# Metabolites in culture medium conditioned by mouse fibroblasts, induced renal tubular cells and mIMCD-3 cells with and without cisplatin

Culture medium was collected after 24 hours on mouse embryonic fibroblasts, induced renal tubular epithelial cells (reprogrammed from those fibroblasts) or the mIMCD-3 collecting duct line, each either untreated or exposed to a low dose of cisplatin (6 µl/ml of a 0.1 mg/ml stock). Cisplatin is a platinum anticancer drug that crosslinks DNA and is known for damaging kidney tubules. Medium metabolites were profiled by untargeted gas chromatography-mass spectrometry.

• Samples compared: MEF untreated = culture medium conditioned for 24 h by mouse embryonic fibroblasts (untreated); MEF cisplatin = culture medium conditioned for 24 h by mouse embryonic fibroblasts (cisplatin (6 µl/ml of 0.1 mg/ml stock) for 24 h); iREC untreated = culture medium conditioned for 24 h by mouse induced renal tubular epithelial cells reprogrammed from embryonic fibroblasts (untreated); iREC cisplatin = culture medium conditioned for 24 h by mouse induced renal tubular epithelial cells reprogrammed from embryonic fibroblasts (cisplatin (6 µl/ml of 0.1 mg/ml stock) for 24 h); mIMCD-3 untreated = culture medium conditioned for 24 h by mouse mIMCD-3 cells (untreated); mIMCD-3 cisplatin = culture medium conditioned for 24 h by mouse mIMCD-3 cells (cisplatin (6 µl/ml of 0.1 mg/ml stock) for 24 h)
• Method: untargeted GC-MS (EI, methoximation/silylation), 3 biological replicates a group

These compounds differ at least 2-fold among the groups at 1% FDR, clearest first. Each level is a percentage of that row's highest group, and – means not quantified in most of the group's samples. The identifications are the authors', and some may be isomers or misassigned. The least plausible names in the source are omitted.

name	MEF untreated	MEF cisplatin	iREC untreated	iREC cisplatin	mIMCD-3 untreated	mIMCD-3 cisplatin
Glycerol 1-phosphate	9	10	26	100	11	44
Ribose	18	23	32	100	29	42
Ketoleucine	93	96	78	100	41	59
Proline	87	100	28	47	69	93
3-Methyl-2-oxovaleric acid	88	94	77	100	45	61
3-Methyl-2-oxobutanoic acid	82	84	58	100	38	40

Glycerol 1-phosphate and ribose peak in medium from cisplatin-treated induced renal tubular cells, consistent with release from injured cells. The branched-chain keto acids ketoleucine, 3-methyl-2-oxovaleric acid and 3-methyl-2-oxobutanoic acid are lowest in medium from mIMCD-3 cells.